Positive-ion LC-MS survey of metabolites in control-diet mouse liver

Livers came from Klb-floxed mice lacking Cre after 17 weeks on a control diet. These are the reference animals for a study of hepatocyte-specific β-Klotho deletion, which removes the liver's responsiveness to FGF21 and FGF15/19. Extracts were analysed by untargeted reversed-phase LC-MS in positive ion mode, and compound names come from database matching.

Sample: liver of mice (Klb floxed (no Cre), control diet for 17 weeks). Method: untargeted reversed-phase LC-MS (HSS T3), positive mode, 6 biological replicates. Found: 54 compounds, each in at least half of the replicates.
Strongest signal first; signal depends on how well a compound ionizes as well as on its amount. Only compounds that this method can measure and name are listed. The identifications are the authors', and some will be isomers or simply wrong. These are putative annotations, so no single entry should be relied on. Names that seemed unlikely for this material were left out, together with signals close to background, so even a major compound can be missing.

* LPC 16:0
* LPC 18:1
* Isoleucine
* LPC 20:4
* Valine
* Nicotinamide
* LPC 16:1
* LPE 18:0
* Methionine
* Tyrosine
* PC 16:0_18:1
* LPC 14:0
* Carnitine
* LPC 17:0
* LPE 18:2
* Glutathione
* PC 16:1_20:4
* Glutathione disulfide
* Ophthalmic acid
* Ornithine
* CAR 16:0
* Taurodeoxycholic acid
* Aspartic acid
* beta-Muricholic acid
* LPC 18:2
* Glycerophosphocholine
* Guanosine
* Serine
* CAR 5:0
* Kynurenine
* GMP
* Corticosterone
* gamma-Glu-Leu
* Gly-Leu
* 13-HODE
* Cholic acid
* PC 18:1_22:5
* PC 18:1_20:3
* PC 18:1_20:5
* N-Acetylglutamic acid
* Nicotinic acid
* Spermine
* PC 18:0_18:1
* Spermidine
* Hexanoylglycine
* CAR 3:0
* FMN
* Palmitoylethanolamide
* 7-Ketodeoxycholic acid
* PE 18:1_18:1
* 1-Methylhistidine
* 4'-Phosphopantothenic acid
* Phosphoethanolamine
* Kynurenic acid

Lysophosphatidylcholines dominate the top of the list, followed by branched-chain amino acids, nicotinamide, glutathione in both its reduced and oxidized forms, carnitines, and mouse bile acids such as beta-muricholic and taurodeoxycholic acid. Signal intensity depends on ionization efficiency, so ranks are not a direct measure of relative amounts.